**Asn-Trp**

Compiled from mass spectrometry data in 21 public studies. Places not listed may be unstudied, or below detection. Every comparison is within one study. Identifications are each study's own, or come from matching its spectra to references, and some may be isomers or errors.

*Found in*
- feces (Mus musculus) — 4 studies
- feces (Homo sapiens) — 2 studies
- intestinal contents (Acrossocheilus fasciatus) — 1 study
- whole body (Anopheles coluzzii with Plasmodium falciparum) — 1 study
- fruiting body (Auricularia heimuer) — 1 study
- MDBK cells (Bos taurus) — 1 study
- cecal contents (Gallus gallus) — 1 study
- cecum (Gallus gallus) — 1 study
- jejunal contents (Gallus gallus) — 1 study
- HCT116 cells (Homo sapiens) — 1 study
- diabetic foot ulcer (Homo sapiens with Staphylococcus aureus) — 1 study
- podocytes (Homo sapiens) — 1 study
- feces (Mus musculus with Rhizopus microsporus) — 1 study
- colon (Mus musculus) — 1 study
- intestine (Mus musculus) — 1 study
- leaf (Piper sarmentosum) — 1 study
- root (Piper sarmentosum) — 1 study
- stem (Piper sarmentosum) — 1 study

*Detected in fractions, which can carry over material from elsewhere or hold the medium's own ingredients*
- cell suspension culture, soluble fraction (Arabidopsis thaliana) — 1 study
- cultured cells, culture medium (Enterococcus faecium) — 1 study